## Combined positive- and negative-mode LC-MS metabolite survey of rectal contents from healthy Saanen dairy goats

Rectal contents were sampled from healthy Saanen dairy goats raised under the same intensive housing. They were the reference group in a study of diarrhea in the herd. Gut contents carry feed residues, host secretions and the products of the resident microbes. Methanol extracts were profiled by untargeted reversed-phase LC-MS in both ion modes.

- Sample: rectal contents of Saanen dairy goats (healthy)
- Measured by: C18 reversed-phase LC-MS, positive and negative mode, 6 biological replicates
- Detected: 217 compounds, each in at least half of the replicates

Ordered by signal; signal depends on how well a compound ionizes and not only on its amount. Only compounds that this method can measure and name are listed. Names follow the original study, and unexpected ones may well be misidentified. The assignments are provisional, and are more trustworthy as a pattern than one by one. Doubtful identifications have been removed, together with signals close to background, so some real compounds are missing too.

1. Azelaic acid
2. Hypoxanthine
3. Valine
4. Glutamic acid
5. 7-Ketolithocholic acid
6. Phenylalanine
7. Xanthine
8. Lithocholic acid
9. Proline
10. Cholic acid
11. Arachidonic acid
12. Nicotinic acid
13. Tyrosine
14. Uracil
15. Citrulline
16. Arachidic acid
17. Pentadecanoic acid
18. Sebacic acid
19. Methionine
20. Ketoleucine
21. Guanine
22. 3-Hydroxybenzoic acid
23. 12,13-DiHOME
24. Uridine
25. Thymine
26. Adipic acid
27. Ribose
28. N-Acetylglucosamine
29. Palmitoleic acid
30. Suberic acid
31. Choline
32. Lysine
33. Deoxyadenosine
34. Trehalose
35. Palmitic acid
36. N-Acetylneuraminic acid
37. Adenosine
38. Guanosine
39. Tryptophan
40. Threonine
41. Deoxyguanosine
42. MG 16:0
43. Pantothenic acid
44. Leu-Pro
45. Adenine
46. Stearic acid
47. Urocanic acid
48. Gluconic acid
49. MG 18:1
50. Succinic acid
51. 9,10-DiHOME
52. Xylose
53. Deoxyuridine
54. Myristic acid
55. Galacturonic acid
56. FA 20:2
57. Methionine sulfoxide
58. Lauric acid
59. 3-Methyl-2-oxobutanoic acid
60. 2-Oxoglutaric acid
61. Cytosine
62. Aspartic acid
63. Betaine
64. 13-HODE
65. 5-Aminopentanoic acid
66. LPA 16:0
67. Pyroglutamic acid
68. Malic acid
69. Thymidine
70. Tryptamine
71. 2'-Deoxyinosine
72. 2-Aminoadipic acid
73. Creatine
74. MG 14:0
75. 5-Hydroxyindoleacetic acid
76. 2-Hydroxyglutaric acid
77. N6-Acetyllysine
78. Allantoin
79. 4-Hydroxybenzoic acid
80. Cytidine
81. Phenyllactic acid
82. Ferulic acid
83. MG 18:2
84. Pipecolic acid
85. Taurine
86. MG 18:0
87. Arginine
88. Glutaric acid
89. Kynurenic acid
90. Fucose
91. Nicotinamide
92. FA 20:1
93. Carnitine
94. Indole-3-acetic acid
95. Serine
96. Oleoyl ethanolamide
97. Phenylpyruvic acid
98. Imidazolelactic acid
99. Glyceric acid
100. Ala-Pro
101. 4-Guanidinobutanoic acid
102. Pyridoxal
103. Glucuronic acid
104. Val-Pro
105. Glutamine
106. Quinic acid
107. Gly-Phe
108. CAR 2:0
109. Xanthosine
110. Glucosamine
111. Stachydrine
112. Sphinganine
113. Phenylacetylglutamine
114. LPE 18:1
115. CAR 3:0
116. Creatinine
117. Glucose
118. Tyramine
119. 5-Phenylvaleric acid
120. gamma-Glu-Leu
121. alpha-Tocopherol
122. 7-Methylguanine
123. Dihydroferulic acid
124. 2-Hydroxycaproic acid
125. Ala-Ala
126. Biotin
127. Linoleoyl ethanolamide
128. Asparagine
129. LPE 16:0
130. GABA
131. Deoxycytidine
132. Glu-Glu
133. N-Acetylalanine
134. 1-Methyladenosine
135. Phylloquinone
136. 4-Acetamidobutanoic acid
137. Uric acid
138. Leu-Ala
139. Gly-Leu
140. Indolelactic acid
141. Sphingosine
142. 3-Methylindole
143. Spermidine
144. Daidzein
145. Fumaric acid
146. Riboflavin
147. Indole
148. CAR 6:0
149. Gly-Val
150. Gly-Pro
151. Glycocholic acid
152. Thr-Leu
153. Diaminopimelic acid
154. Ala-Gln
155. gamma-Tocopherol
156. LPC 18:1
157. Stercobilin
158. 2-Hydroxy-3-methylbutyric acid
159. LPE 14:0
160. 2-Oxoadipic acid
161. Hippuric acid
162. LPE 20:4
163. Syringic acid
164. Phe-Pro
165. Ala-Ile
166. 2-Hydroxybutyric acid
167. Protocatechuic acid
168. LPC 18:0
169. Chenodeoxycholic acid
170. Thiamine
171. Indoleacrylic acid
172. Asp-Phe
173. Gondoic acid
174. Phenylacetylglycine
175. AMP
176. N-Acetylputrescine
177. LPC 16:0
178. CAR 18:1
179. Pyridoxamine
180. Histamine
181. LPE 15:0
182. LPC 15:0
183. UMP
184. CAR 18:0
185. 1-Methyladenine
186. Citric acid
187. Glycodeoxycholic acid
188. Kynurenine
189. LPE 17:0
190. 3-Ureidopropionic acid
191. Val-Phe
192. LPE 18:2
193. Phytosphingosine
194. Ala-Lys
195. LPC 18:2
196. GMP
197. Indoxyl sulfate
198. CMP
199. LPE 16:1
200. CAR 16:0
201. Gly-Tyr
202. 4-Pyridoxic acid
203. PE 18:0_18:1
204. Taurodeoxycholic acid
205. Cholesterol
206. Guanidoacetic acid
207. 5-Hydroxylysine
208. Dihydrothymine
209. LPC 17:0
210. Inosine
211. LPC 20:4
212. CAR 10:0
213. Phe-Phe
214. Formononetin
215. Phosphoethanolamine
216. Genistein
217. Bilirubin

Free amino acids such as valine, glutamic acid, phenylalanine and proline are abundant, in line with protein breakdown in the hindgut. Purine bases such as hypoxanthine and xanthine rank high too, as do bile acids including secondary lithocholic and 7-ketolithocholic acid. Plant isoflavones (daidzein, formononetin, genistein) and other feed-derived phenolics are detected, which likely reflects the forage in the diet.